Metabolite levels in wild-type Candida glabrata cells grown in DMEM

Candida glabrata is an opportunistic yeast pathogen closely related to baker's yeast. Wild-type cells were incubated for 3 h in DMEM, a mammalian cell culture medium used here to mimic host-like conditions. The cells were then washed, snap-frozen and extracted, and a targeted panel of central carbon, energy, amino acid and nucleotide metabolites was quantified by LC-MS/MS.

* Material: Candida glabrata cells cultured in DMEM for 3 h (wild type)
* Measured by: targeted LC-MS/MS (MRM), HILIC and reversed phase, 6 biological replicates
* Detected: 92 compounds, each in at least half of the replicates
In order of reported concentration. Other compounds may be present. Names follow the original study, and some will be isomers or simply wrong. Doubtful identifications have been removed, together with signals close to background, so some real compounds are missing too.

Glutamic acid; Alanine; Lysine; Glucose 6-phosphate; Glucose; Serine; Glutathione; Glycine; Valine; Arginine; Fructose; Oxalic acid; Threonine; Aspartic acid; Tyrosine; Leucine; Asparagine; Choline; Proline; Isoleucine; Ribose; Glutamine.
Phenylalanine; Histidine; Glyceric acid; GABA; Methionine; Sedoheptulose 7-phosphate; Gluconic acid; Malic acid; Citric acid; Tryptophan; Adenosine; Uracil; Ornithine; Glyceraldehyde 3-phosphate; UDP-glucose; Cysteine; Nicotinamide riboside; Uridine; 3-Phosphoglyceric acid; Glutathione disulfide; UDP-N-acetylglucosamine; Ribulose 5-phosphate.
Cystine; Fumaric acid; Hypoxanthine; Pyruvic acid; Glycolic acid; Pyroglutamic acid; Inosine; 2-Phosphoglyceric acid; Glycerophosphoric acid; Ribose 5-phosphate; S-Adenosylhomocysteine; Thiamine pyrophosphate; Glucosamine; Citrulline; Succinic acid; NAD+; 2-Oxoglutaric acid; Glucosamine 6-phosphate; ATP; UMP; cis-Aconitic acid; Isocitric acid.
UDP; Argininosuccinic acid; AMP; Fructose 1,6-bisphosphate; ADP; 2-Hydroxyglutaric acid; Phosphoenolpyruvic acid; GDP; GTP; N-Acetylglucosamine 6-phosphate; FMN; Indole-3-acetic acid; Adenine; Nicotinamide; Trehalose 6-phosphate; Anthranilic acid; Orotic acid; N-Acetylglucosamine 1-phosphate; GMP; Guanosine; NADP+; Mevalonic acid.
FAD; Acetyl-CoA; dAMP; dTMP.

Glutamic acid is the most abundant compound measured, followed by alanine and lysine, which fits the large free amino acid pools typical of yeast. Glucose 6-phosphate, glucose and glutathione also rank near the top, while nucleotide cofactors such as ATP and NAD+ fall far lower on this list.